## PE 14:0_18:1

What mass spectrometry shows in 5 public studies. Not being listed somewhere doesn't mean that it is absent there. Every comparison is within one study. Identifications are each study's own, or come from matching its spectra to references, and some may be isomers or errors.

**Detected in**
cultured cells (Escherichia coli) [1 study]
SH-SY5Y cells (Homo sapiens) [1 study]
breast cancer cell lines (Homo sapiens) [1 study]
backfat (Sus scrofa) [1 study]
cultured cells (Vibrio harveyi) [1 study]